## CAR 12:1

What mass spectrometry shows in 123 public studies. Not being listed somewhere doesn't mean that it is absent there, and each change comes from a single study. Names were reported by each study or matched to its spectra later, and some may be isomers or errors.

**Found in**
  blood serum (Homo sapiens) — 22 studies
  blood plasma (Homo sapiens) — 21 studies
  blood serum (Mus musculus) — 18 studies
  liver (Mus musculus) — 6 studies
  urine (Homo sapiens) — 5 studies
  feces (Homo sapiens) — 3 studies
  blood plasma (Mus musculus) — 3 studies
  heart (Mus musculus) — 3 studies
  brain (Mus musculus) — 3 studies
  blood plasma (Rattus norvegicus) — 3 studies
  blood serum (Rattus norvegicus) — 3 studies
  skeletal muscle (Mus musculus) — 2 studies
  gastrocnemius muscle (Mus musculus) — 2 studies
  blood serum (Ovis aries) — 2 studies
  ovary (Canis lupus familiaris) — 1 study
  blood plasma (Canis lupus familiaris) — 1 study
  antler tip mesenchyme (Cervus nippon) — 1 study
  hepatopancreas (Eriocheir sinensis) — 1 study
  blood (Homo sapiens) — 1 study
  liver (Homo sapiens) — 1 study
  skeletal muscle (Homo sapiens) — 1 study
  heart left ventricle (Homo sapiens) — 1 study
  colostrum (Homo sapiens) — 1 study
  dried blood spot (Homo sapiens) — 1 study
  colon (Homo sapiens) — 1 study
  synovial fluid (Homo sapiens) — 1 study
  786-O xenograft tumor (Homo sapiens with Mus musculus) — 1 study
  kidney (Homo sapiens) — 1 study
  skin (Homo sapiens) — 1 study
  patient-derived xenograft tumor (Homo sapiens with Mus musculus) — 1 study
  breast tumor (Homo sapiens) — 1 study
  meconium (Homo sapiens) — 1 study
  uterine fluid (Homo sapiens) — 1 study
  pancreas (Homo sapiens) — 1 study
  Panc 10.05 cells (Homo sapiens) — 1 study
  intestinal contents (Micropterus salmoides) — 1 study
  oral squamous cell carcinoma (Mus musculus) — 1 study
  heart left ventricle (Mus musculus) — 1 study
  hepatocellular carcinoma (Mus musculus) — 1 study
  jejunum (Mus musculus) — 1 study
  tumor-associated macrophages (Mus musculus) — 1 study
  cecal contents (Mus musculus) — 1 study
  subcutaneous adipose tissue (Mus musculus) — 1 study
  lung (Mus musculus) — 1 study
  heart ventricle (Mus musculus) — 1 study
  epididymal white adipose tissue (Mus musculus) — 1 study
  visceral white adipose tissue (Mus musculus) — 1 study
  placenta (Mus musculus) — 1 study
  fetal serum (Mus musculus) — 1 study
  quadriceps muscle (Mus musculus) — 1 study
  striatum (Mus musculus) — 1 study
  longissimus dorsi muscle (Oryctolagus cuniculus) — 1 study
  longissimus dorsi muscle (Ovis aries) — 1 study
  myocardium (Rattus norvegicus) — 1 study
  liver (Rattus norvegicus) — 1 study
  blood serum (Sus scrofa) — 1 study
  heart (Sus scrofa) — 1 study
  liver (Sus scrofa) — 1 study

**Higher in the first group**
  blood plasma of 40-week-old rats; spontaneously hypertensive rats vs Wistar-Kyoto rats: 1.7-fold (n=6)
  serum of male C57BL/6 mice; intratracheal LPS (8 h) vs saline: 2.1-fold (n=5)
  serum of Sprague-Dawley rats; forced-swimming fatigue vs normal control: 2.1-fold (n=3)
  blood serum of adults; end-stage renal disease vs healthy: 2.1-fold (n=68)
  blood serum of 87-week-old female C57BL/6J mice; calorie restriction (fasted overnight) vs ad libitum feeding (not fasted): 2.4-fold (n=8)
  blood serum of 87-week-old female C57BL/6J mice; calorie restriction in two meals (fasted overnight) vs ad libitum feeding (not fasted): 1.6-fold (n=8)
  blood serum of 87-week-old female C57BL/6J mice; 4 h time-restricted feeding (fasted overnight) vs ad libitum feeding (not fasted): 1.7-fold (n=7)
  feces of female C57BL/6J mice; antibiotic treatment vs untreated: quantified only in antibiotics (n=8)
  gastrocnemius muscle of adult female C57BL/6J mice; cecal transfer from exercise-trained vs sedentary donors, both with hindlimb immobilization: 2.4-fold (n=9)
  heart ventricle tissue of mice; high-fat diet vs chow, wild type at 4 months: 2.4-fold (n=10)
  heart ventricle tissue of mice; high-fat diet vs chow, wild type at 10 months: 2.2-fold (n=6)
  heart ventricle tissue of mice; high-fat diet vs chow, ob/ob at 2 months: 1.9-fold (n=10)
  intestinal contents of largemouth bass (Micropterus salmoides); high-fat diet vs control diet: 2.5-fold (n=6)
  surgically resected human kidney tissue from clear cell renal cell carcinoma patients; ccRCC tumour vs adjacent normal kidney: 7.6-fold (n=11)
  liver of C57BL/6 mice; high-fat high-sucrose diet vs low-fat low-sucrose diet: 1.7-fold (n=8)
  skeletal muscle of adult male C57BL/6J mice; high-fat diet vs standard diet, NQO1 transgenic: 2.2-fold (n=5)
  skin biopsies from the lower leg of older human adults; acute wound edge day 7 vs unwounded skin: 5.1-fold (n=13)
  skin biopsies from the lower leg of older human adults; acute wound edge day 7 vs day 1: 3.7-fold (n=13)
  skin biopsies from the lower leg of older human adults; chronic venous ulcer edge vs unwounded skin: 2.7-fold (n=9)

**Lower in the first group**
  EDTA blood plasma of adults; 6 months after COVID-19 hospitalization vs healthy controls: 1.7-fold (n=28)
  serum of C57BL/6 mice; cholecystectomy vs sham operation, 6 weeks after surgery: 1.9-fold (n=6)
  jejunum of C57BL/6 mice; cholecystectomy vs sham operation (6 weeks after surgery): 2.5-fold (n=8)